## Extracellular metabolites of Saccharomyces cerevisiae in nitrogen-limited versus glucose-limited chemostats at 0.1/h

The diploid yeast strain FY1679 was grown to steady state in aerobic chemostats at a dilution rate of 0.1 per hour. The defined mineral medium limited growth either by the nitrogen source or by glucose, with all other nutrients in excess. Under nitrogen limitation glucose remains in surplus, whereas under glucose limitation carbon is scarce and overflow metabolism is kept low. Culture supernatants were analysed by gas chromatography–time-of-flight mass spectrometry after methoximation and silylation.

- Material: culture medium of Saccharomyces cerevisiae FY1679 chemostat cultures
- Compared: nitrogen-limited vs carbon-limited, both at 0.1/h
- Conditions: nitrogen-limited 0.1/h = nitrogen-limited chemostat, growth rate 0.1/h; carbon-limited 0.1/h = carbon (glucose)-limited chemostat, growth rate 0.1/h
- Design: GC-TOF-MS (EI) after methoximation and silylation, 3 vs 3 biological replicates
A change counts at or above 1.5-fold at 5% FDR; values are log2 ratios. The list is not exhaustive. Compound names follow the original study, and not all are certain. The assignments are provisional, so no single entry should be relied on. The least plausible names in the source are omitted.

Of 13 compounds compared, 1 was higher and none lower in “nitrogen-limited 0.1/h” than in “carbon-limited 0.1/h”.

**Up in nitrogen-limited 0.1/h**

| Molecule | Log2 fold change |
| --- | --- |
| Trehalose | +4.9 |

Trehalose, a storage disaccharide that yeast accumulates particularly when growth is limited by a nutrient other than carbon and glucose is in surplus, is far higher in the medium of nitrogen-limited cultures. Its presence outside the cells may come from leakage or turnover of intracellular stores rather than dedicated secretion.